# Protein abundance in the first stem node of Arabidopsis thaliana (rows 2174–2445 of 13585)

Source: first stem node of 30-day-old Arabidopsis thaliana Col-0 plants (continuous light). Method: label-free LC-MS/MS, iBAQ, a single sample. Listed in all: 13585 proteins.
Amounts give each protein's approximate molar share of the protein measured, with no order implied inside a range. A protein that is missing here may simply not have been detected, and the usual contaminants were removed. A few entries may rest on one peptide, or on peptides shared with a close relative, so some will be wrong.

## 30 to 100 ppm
gene_name	accession	description
AAE15	Q8W471	Long-chain-fatty-acid--[acyl-carrier-protein] ligase AEE15, chloroplastic
AAO	Q8LPL3	L-ascorbate oxidase
ACP3	P25702	Acyl carrier protein 3, chloroplastic
ACT11	P53496	Actin-11
ADT6	Q9SGD6	Arogenate dehydratase/prephenate dehydratase 6, chloroplastic
AGO1	O04379	Protein argonaute 1
AGO4	Q9ZVD5	Protein argonaute 4
AIR9	F4IIU4	187-kDa microtubule-associated protein AIR9
AKR4C10	Q84TF0	Aldo-keto reductase family 4 member C10
ALY1	Q8L773	THO complex subunit 4A
AMI1	Q9FR37	Amidase 1
AOC2	Q9LS02	Allene oxide cyclase 2, chloroplastic
APL3	P55231	Glucose-1-phosphate adenylyltransferase large subunit 3, chloroplastic
At1g04420	AT1G04420	Aldo/keto reducatase family protein
At1g04850	AT1G04850	UBA domain-containing protein
At1g05350	O23034	Ubiquitin-like modifier-activating enzyme 5
At1g07080	AT1G07080	At1g07080/F10K1_15
At1g07440	P0DKI3	Tropinone reductase homolog At1g07440
At1g09490	AT1G09490	NAD-dependent epimerase/dehydratase domain-containing protein
At1g09740	AT1G09740	(thale cress) hypothetical protein
At1g09870	AT1G09870	Multiple inositol polyphosphate phosphatase 1
At1g15125	AT1G15125	S-adenosyl-L-methionine-dependent methyltransferases superfamily protein
At1g16860	Q9FZ45	Uncharacterized membrane protein At1g16860
At1g19450	Q93YP9	Sugar transporter ERD6-like 4
At1g19940	Q9FXI9	Endoglucanase 2
At1g27530	Q9SXC8	Ubiquitin-fold modifier-conjugating enzyme 1
At1g28680	AT1G28680	(thale cress) hypothetical protein
At1g31730	Q8L7A9	AP-4 complex subunit epsilon
At1g33490	AT1G33490	E3 ubiquitin-protein ligase
At1g49140	Q9M9B4	NADH dehydrogenase [ubiquinone] 1 beta subcomplex subunit 10-A
At1g49740	AT1G49740	(thale cress) hypothetical protein
At1g53380	AT1G53380	Uncharacterized protein At1g53380
AT1G56050	AT1G56050	
At1g56580	AT1G56580	(thale cress) hypothetical protein
At1g63290	AT1G63290	Ribulose-phosphate 3-epimerase
At1g63660	AT1G63660	GMP synthase [glutamine-hydrolyzing]
At1g64760	Q6NKW9	Glucan endo-1,3-beta-glucosidase 8
At1g67750	Q9FXD8	Probable pectate lyase 5
At1g68300	AT1G68300	(thale cress) hypothetical protein
At1g71840	AT1G71840	Transducin family protein / WD-40 repeat family protein
At1g73650	AT1G73650	Steroid 5-alpha reductase C-terminal domain-containing protein
At2g03200	AT2G03200	Putative chloroplast nucleoid DNA binding protein
At2g03980	Q9SIF5	GDSL esterase/lipase At2g03980
At2g07360	AT2G07360	Uncharacterized protein At2g07360
At2g12400	AT2G12400	Uncharacterized protein At2g12400
At2g14880	AT2G14880	DM2 domain-containing protein
At2g23090	O64818	Uncharacterized protein At2g23090
AT2G32090	AT2G32090	
At2g33590	AT2G33590	CRL1
At2g43945	AT2G43945	Cysteine sulfinate desulfinase/cysteine desulfurase and related enzymes
At2g46630	AT2G46630	Putative extensin
AT2G47960	AT2G47960	
At3g02770	Q9M8R9	Putative 4-hydroxy-4-methyl-2-oxoglutarate aldolase 1
At3g03920	Q8VZT0	Putative H/ACA ribonucleoprotein complex subunit 1-like protein 1
At3g04600	Q9SR15	Tryptophan--tRNA ligase, cytoplasmic
AT3G05000	AT3G05000	
At3g07320	AT3G07320	glucan endo-1,3-beta-D-glucosidase
At3g07460	AT3G07460	Transmembrane protein
At3g07570	Q0WRW8	Cytochrome b561 and DOMON domain-containing protein At3g07570
At3g11930	AT3G11930	UspA domain-containing protein
At3g19010	AT3G19010	Fe2OG dioxygenase domain-containing protein
At3g26140	AT3G26140	Cellulase (Glycosyl hydrolase family 5) protein
At3g27570	AT3G27570	AT3g27570/MMJ24_12
At3g28220	AT3G28220	AT3g28220/T19D11_3
At3g42950	AT3G42950	Polygalacturonase
At3g47560	AT3G47560	Alpha/beta-Hydrolases superfamily protein
AT3G50590	AT3G50590	
At3g51050	AT3G51050	FG-GAP repeat-containing protein
At3g52470	AT3G52470	(thale cress) hypothetical protein
AT3G59870	AT3G59870	
At3g60810	AT3G60810	(thale cress) hypothetical protein
At3g62530	AT3G62530	Uncharacterized protein At3g62530
AT4G10060	AT4G10060	
At4g20150	AT4G20150	Excitatory amino acid transporter
At4g26220	Q9C5D7	Probable caffeoyl-CoA O-methyltransferase At4g26220
At4g30310	AT4G30310	FGGY carbohydrate kinase domain-containing protein
At4g31530	AT4G31530	NAD(P)-binding domain-containing protein
At4g31790	O81769	Probable diphthine methyl ester synthase
At4g32590	AT4G32590	2Fe-2S ferredoxin-type domain-containing protein
At4g35360	AT4G35360	Pantothenate kinase
At5g04885	AT5G04885	Uncharacterized protein At5g04885
At5g08180	Q9LEY9	H/ACA ribonucleoprotein complex subunit 2-like protein
At5g10460	AT5G10460	At5g10460
At5g10780	AT5G10780	ER membrane protein complex subunit 4
AT5G11720	AT5G11720	
At5g11900	AT5G11900	Translation machinery-associated protein 22
At5g14540	AT5G14540	AT5G14540 protein
At5g15910	AT5G15910	NAD(P)-binding Rossmann-fold superfamily protein
At5g19240	Q84VZ5	Uncharacterized GPI-anchored protein At5g19240
At5g19370	Q93WI0	Rhodanese-like/PpiC domain-containing protein 12, chloroplastic
At5g22880	Q9FFC0	Histone H2B.10
At5g23400	AT5G23400	(thale cress) hypothetical protein
AT5G23760	AT5G23760	
At5g24760	Q8LEB2	Alcohol dehydrogenase-like 6
AT5G25757	AT5G25757	
At5g42570	AT5G42570	Endoplasmic reticulum transmembrane protein
At5g46070	AT5G46070	Uncharacterized protein At5g46070
At5g49555	AT5G49555	Pyridine nucleotide-disulfide oxidoreductase domain-containing protein 2
AT5G51410	AT5G51410	
At5g61240	AT5G61240	Cf-5 disease resistance protein-like
At5g67150	AT5G67150	HXXXD-type acyl-transferase family protein
ATHX	Q8LD49	Thioredoxin X, chloroplastic
ATTI1	Q42328	Defensin-like protein 195
BCA5	Q94CE3	Beta carbonic anhydrase 5, chloroplastic
BCE2	Q9M7Z1	Lipoamide acyltransferase component of branched-chain alpha-keto acid dehydrogenase complex, mitochondrial
BETAA-AD	Q9LDK9	Beta-adaptin-like protein A
BGAL2	Q9LFA6	Beta-galactosidase 2
BGAL8	Q9SCV4	Beta-galactosidase 8
BRO1	F4HXZ1	Vacuolar-sorting protein BRO1
CAD1	Q9CAI3	Probable cinnamyl alcohol dehydrogenase 1
CAND1	Q8L5Y6	Cullin-associated NEDD8-dissociated protein 1
CBSX2	Q9C5D0	CBS domain-containing protein CBSX2, chloroplastic
CCT6A	Q9M888	T-complex protein 1 subunit zeta 1
CDI	Q9XIP8	Protein CDI
CDKA-1	P24100	Cyclin-dependent kinase A-1
CEL1	Q9CAC1	Endoglucanase 8
CHY1	Q9LKJ1	3-hydroxyisobutyryl-CoA hydrolase 1
CLPB3	Q9LF37	Chaperone protein ClpB3, chloroplastic
COBL4	Q9LFW3	COBRA-like protein 4
CPK29	Q8RWL2	Calcium-dependent protein kinase 29
CSP1	O65639	Cold shock protein 1
CuAOzeta	Q8L866	Amine oxidase [copper-containing] zeta, peroxisomal
CXE5	Q9FX94	Probable carboxylesterase 5
CYB	Q9FVU0	Transmembrane emp24 domain-containing protein p24delta4
CYC1-2	Q9FKS5	Cytochrome c1 2, heme protein, mitochondrial
CYP22	Q9ZVJ4	Peptidyl-prolyl cis-trans isomerase CYP22
DCP5	Q9C658	Protein decapping 5
DIR7	Q9LID5	Dirigent protein 7
DJ1E	Q9ZV19	DJ-1 protein homolog E
DSEL	O49523	Phospholipase A1-IIgamma
DSK2A	Q9SII9	Ubiquitin domain-containing protein DSK2a
ECR1	O65041	NEDD8-activating enzyme E1 catalytic subunit
EIF(ISO)4G1	Q93ZT6	Eukaryotic translation initiation factor isoform 4G-1
ENO3	Q9ZW34	Cytosolic enolase 3
EXPA3	O80932	Expansin-A3
EXPA5	Q38864	Expansin-A5
FFC	P37107	Signal recognition particle subunit SRP54, chloroplastic
FLK	Q9SR13	Flowering locus K homology domain
FMT	F4J5S1	Clustered mitochondria protein
GAMMA-ADR	Q84K16	AP-1 complex subunit gamma-1
GATA	Q9LI77	Glutamyl-tRNA(Gln) amidotransferase subunit A, chloroplastic/mitochondrial
GATB	Q9FV81	Glutamyl-tRNA(Gln) amidotransferase subunit B, chloroplastic/mitochondrial
GBSS1	Q9MAQ0	Granule-bound starch synthase 1, chloroplastic/amyloplastic
GGT3	Q9M0G0	Glutathione hydrolase 3
GPP1	F4JTE7	(DL)-glycerol-3-phosphatase 1, mitochondrial
GPX5	Q9LYB4	Probable glutathione peroxidase 5
GRXS15	Q8LBK6	Monothiol glutaredoxin-S15, mitochondrial
GULLO3	Q9LYD8	L-gulonolactone oxidase 3
GUX1	Q9LSB1	UDP-glucuronate:xylan alpha-glucuronosyltransferase 1
GWD1	Q9SAC6	Alpha-glucan water dikinase 1, chloroplastic
GXM1	Q6NMK1	Glucuronoxylan 4-O-methyltransferase 1
HCAR	Q8GS60	7-hydroxymethyl chlorophyll a reductase, chloroplastic
HCF164	O23166	Thioredoxin-like protein HCF164, chloroplastic
HIR1	Q9FM19	Hypersensitive-induced response protein 1
HIR4	Q9FHM7	Hypersensitive-induced response protein 4
HLB1	Q9FHY8	Protein HLB1
HMT-2	Q9M1W4	Homocysteine S-methyltransferase 2
HNL	Q9LFT6	Alpha-hydroxynitrile lyase
ILL1	P54969	IAA-amino acid hydrolase ILR1-like 1
IMPL1	Q94F00	Phosphatase IMPL1, chloroplastic
IRX14	Q8L707	Beta-1,4-xylosyltransferase IRX14
ISPF	Q9CAK8	2-C-methyl-D-erythritol 2,4-cyclodiphosphate synthase, chloroplastic
JAL16	O80735	Jacalin-related lectin 16
JAL34	O04310	Jacalin-related lectin 34
KING1	Q8LBB2	SNF1-related protein kinase regulatory subunit gamma-1
LAC2	O81081	Laccase-2
LEC	Q9LJR2	Lectin-like protein LEC
LIP2	Q9SXP7	Octanoyltransferase LIP2, mitochondrial
LPA3	Q8H0W0	Protein LPA3
MAP1A	Q9SLN5	Methionine aminopeptidase 1A
MBF1B	Q9LXT3	Multiprotein-bridging factor 1b
MCCB	Q9LDD8	Methylcrotonoyl-CoA carboxylase beta chain, mitochondrial
MED9	Q8RWA2	Mediator of RNA polymerase II transcription subunit 9
MEE23	O64743	Monolignol oxidoreductase AtBBE-like 15
MKK2	Q9S7U9	Mitogen-activated protein kinase kinase 2
MLP34	Q9SSK7	MLP-like protein 34
MRF3	Q8W4Q4	MA3 DOMAIN-CONTAINING TRANSLATION REGULATORY FACTOR 3
MSI1	O22467	Histone-binding protein MSI1
MTK	Q9C6D2	Methylthioribose kinase
NAP1;3	Q94K07	Nucleosome assembly protein 1;3
NBP35	Q8H1Q2	Cytosolic Fe-S cluster assembly factor NBP35
NCER2	Q304B9	Neutral ceramidase 2
ND1	P92558	NADH-ubiquinone oxidoreductase chain 1
ndhS	Q9T0A4	NAD(P)H-quinone oxidoreductase subunit S, chloroplastic
NFYC9	Q8L4B2	Nuclear transcription factor Y subunit C-9
NMT1	Q9FR44	Phosphoethanolamine N-methyltransferase 1
NMT2	Q944H0	Phosphoethanolamine N-methyltransferase 2
OVA6	Q9FYR6	Proline--tRNA ligase, chloroplastic/mitochondrial
P2	Q39173	NADP-dependent alkenal double bond reductase P2
P5CSB	P54888	Delta-1-pyrroline-5-carboxylate synthase B
PAE8	Q6DBP4	Pectin acetylesterase 8
PAF2	O23712	Proteasome subunit alpha type-1-B
PAP12	Q38924	Fe(3+)-Zn(2+) purple acid phosphatase 12
PAP13	Q8S9M1	Probable plastid-lipid-associated protein 13, chloroplastic
PAP9	Q9M2P7	Probable plastid-lipid-associated protein 9, chloroplastic
PDIL1-6	Q66GQ3	Protein disulfide isomerase-like 1-6
PDS	Q07356	15-cis-phytoene desaturase, chloroplastic/chromoplastic
PER38	Q9LDA4	Peroxidase 38
PER52	Q9FLC0	Peroxidase 52
PFP-BETA2	F4JGR5	Pyrophosphate--fructose 6-phosphate 1-phosphotransferase subunit beta 2
PME44	Q9SMY7	Probable pectinesterase/pectinesterase inhibitor 44
PMK	Q9C6T1	Phosphomevalonate kinase, peroxisomal
PNSB1	Q9S9N6	Photosynthetic NDH subunit of subcomplex B 1, chloroplastic
PNSL4	Q9SCY3	Photosynthetic NDH subunit of lumenal location 4, chloroplastic
PP16-2	Q9C8S6	16 kDa phloem protein 2
PP2A1	Q07099	Serine/threonine-protein phosphatase PP2A-1 catalytic subunit
PP2AB1	Q38821	Serine/threonine protein phosphatase 2A 55 kDa regulatory subunit B alpha isoform
PPA5	O82597	Soluble inorganic pyrophosphatase 5
PPD5	P82715	PsbP domain-containing protein 5, chloroplastic
PRP19A	Q94BR4	Pre-mRNA-processing factor 19 homolog 1
PRS5	O64888	Ribose-phosphate pyrophosphokinase 5, chloroplastic
PTAC2	Q9S7Q2	Pentatricopeptide repeat-containing protein At1g74850, chloroplastic
PTEN2A	Q9LT75	Phosphatidylinositol 3,4,5-trisphosphate 3-phosphatase and protein-tyrosine-phosphatase PTEN2A
PTI12	O49339	PTI1-like tyrosine-protein kinase 2
PUR2	P52420	Phosphoribosylamine--glycine ligase, chloroplastic
PVA22	B9DHD7	Vesicle-associated protein 2-2
PYRD	P32746	Dihydroorotate dehydrogenase (quinone), mitochondrial
QPT	Q9ZU32	Nicotinate-nucleotide pyrophosphorylase [carboxylating], chloroplastic
QUA3	Q93W95	Probable pectin methyltransferase QUA3
RABA1E	O49513	Ras-related protein RABA1e
RABC2A	O49841	Ras-related protein RABC2a
RAE1	Q38942	Protein RAE1
RE	B9DFK5	Protein RETICULATA, chloroplastic
RLP51	Q9SN38	Receptor-like protein 51
RPL14A	Q9SIM4	Large ribosomal subunit protein eL14z
RPL19B	Q9LUQ6	Large ribosomal subunit protein eL19z
rpl23-A	P61845	Large ribosomal subunit protein uL23cz/uL23cy
RPL29	Q9FJP3	Large ribosomal subunit protein uL29c
RPL35	Q8VZ55	Large ribosomal subunit protein bL35c
RPS15D	Q9FY64	Small ribosomal subunit protein uS19x
RPS6	Q8VY91	Small ribosomal subunit protein bS6c
RRA3	Q9LN62	Arabinosyltransferase RRA3
RS41	P92966	Serine/arginine-rich splicing factor RS41
RTNLB5	O82352	Reticulon-like protein B5
SAP130A	AT3G55220	
SCPL42	Q9FH05	Serine carboxypeptidase-like 42
SCPL51	Q67Y83	Serine carboxypeptidase-like 51
SEC23B	Q8H0S3	Protein transport protein SEC23 B
SEC24B	Q9M291	Protein transport protein SEC24 B
SEC61G2	AT5G50460	
SEC8	Q93YU5	Exocyst complex component SEC8
SMT2	Q39227	24-methylenesterol C-methyltransferase 2
SPDSYN2	O48661	Spermidine synthase 2
SRK2A	P43291	Serine/threonine-protein kinase SRK2A
STT3A	Q93ZY3	Dolichyl-diphosphooligosaccharide--protein glycosyltransferase subunit STT3A
SYNC2	Q9SW95	Asparagine--tRNA ligase, cytoplasmic 2
SYP121	Q9ZSD4	Syntaxin-121
TAT	Q9LVY1	Tyrosine aminotransferase
TBL38	AT1G29050	
TET3	Q9M1E7	Tetraspanin-3
TIM10	Q9ZW33	Mitochondrial import inner membrane translocase subunit TIM10
TIM44-2	Q5XF06	Mitochondrial import inner membrane translocase subunit TIM44-2
TIM8	Q9XGY4	Mitochondrial import inner membrane translocase subunit TIM8
TSB1	P14671	Tryptophan synthase beta chain 1, chloroplastic
UBC7	Q42540	Ubiquitin-conjugating enzyme E2 7
UBP14	Q8L6Y1	Ubiquitin carboxyl-terminal hydrolase 14
UGLYAH	Q8GXV5	(S)-ureidoglycine aminohydrolase
UGT76E9	Q9LS21	UDP-glycosyltransferase 76E9
UGT79B3	Q9T081	UDP-glycosyltransferase 79B3
UGT80A2	Q9M8Z7	Sterol 3-beta-glucosyltransferase UGT80A2
UGT88A1	Q9LK73	UDP-glycosyltransferase 88A1
UMK1	Q8VY84	Probable UMP-CMP kinase 1
UXS1	Q8VZC0	UDP-glucuronic acid decarboxylase 1
VAMP714	Q9FMR5	Vesicle-associated membrane protein 714
VCS	Q9LTT8	Enhancer of mRNA-decapping protein 4
VDE1	Q39249	Violaxanthin de-epoxidase, chloroplastic
VIP3	Q9SZQ5	WD repeat-containing protein VIP3
VTE1	Q94FY7	Tocopherol cyclase, chloroplastic
WHY3	Q66GR6	Single-stranded DNA-binding protein WHY3, chloroplastic
WLIN2A	O04193	LIM domain-containing protein WLIM2a
XTH6	Q8LF99	Probable xyloglucan endotransglucosylase/hydrolase protein 6
XTH7	Q8LER3	Probable xyloglucan endotransglucosylase/hydrolase protein 7